# Targeted intracellular metabolites of a tropical Atlantic microbial community at the start of a seawater incubation

Seawater from 70 m off the northeastern coast of South America was placed undiluted in bottles as the control of an experiment that diluted grazers and viruses to test how microbial mortality shapes metabolites. Microbial cells were collected on filters at the start of the incubation and extracted with cold acidic acetonitrile–methanol–water. A targeted method calibrated against authentic standards quantified a fixed panel of metabolites.

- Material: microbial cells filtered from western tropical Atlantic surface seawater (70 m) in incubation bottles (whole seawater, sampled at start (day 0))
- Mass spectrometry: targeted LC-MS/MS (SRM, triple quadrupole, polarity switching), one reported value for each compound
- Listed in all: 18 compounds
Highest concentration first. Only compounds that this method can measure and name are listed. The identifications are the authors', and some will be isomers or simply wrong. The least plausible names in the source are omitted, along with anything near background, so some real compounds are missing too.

- Citric acid
- NAD+
- Glutamine
- Succinic acid
- Ectoine
- Syringic acid
- N-Acetylmuramic acid
- Dethiobiotin
- Glucosamine 6-phosphate
- Guanosine
- Salicylic acid or 4-Hydroxybenzoic acid
- 3-Mercaptopropionic acid
- Xanthosine
- Phenylalanine
- Proline
- Glutamic acid
- Aspartic acid
- 5'-Methylthioadenosine

Citric acid and NAD+ lead the list, followed by glutamine and succinic acid, so central carbon metabolism intermediates and a key redox cofactor dominate. Ectoine, a compatible solute used by marine bacteria to balance osmotic pressure, ranks among the most abundant compounds. The material is a mixed natural community of bacteria, archaea and small eukaryotes, so no compound can be assigned to a particular organism.